Trichocarpin

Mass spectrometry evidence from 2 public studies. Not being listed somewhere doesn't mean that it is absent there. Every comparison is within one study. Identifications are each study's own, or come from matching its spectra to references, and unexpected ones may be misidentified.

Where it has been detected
  leaf (Populus deltoides): 1 study
  phloem (Populus deltoides): 1 study
  root (Populus trichocarpa): 1 study